**Serum lipids in the inactive carrier phase of chronic hepatitis B compared with healthy adults**

Serum from untreated people with chronic hepatitis B virus infection in the inactive carrier phase was compared with serum from healthy controls using targeted positive-mode LC-MS lipid profiling. The inactive carrier phase is defined by loss of the viral e antigen (HBeAg), normal alanine aminotransferase and low circulating viral DNA, so the liver shows little active inflammation. Lipids are reported by class and total acyl carbons and double bonds, relative to internal standards.

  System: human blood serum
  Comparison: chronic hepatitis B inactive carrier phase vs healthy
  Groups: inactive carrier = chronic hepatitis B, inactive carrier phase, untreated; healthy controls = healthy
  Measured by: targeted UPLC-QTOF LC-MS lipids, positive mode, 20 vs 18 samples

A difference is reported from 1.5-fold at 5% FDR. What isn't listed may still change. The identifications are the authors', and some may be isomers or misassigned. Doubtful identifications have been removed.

Of 97 compounds tested, none was higher and 1 lower in “inactive carrier” than in “healthy controls”.

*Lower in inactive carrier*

| molecule | fold change | same direction in |
| --- | --- | --- |
| PC 34:4 | 1.6x | 19/20 |

One species passed the test, a phosphatidylcholine with four double bonds across 34 acyl carbons, which is lower in the carriers. Each sample comes from a different person, and diet and other factors that shape serum lipids may differ between patients and controls.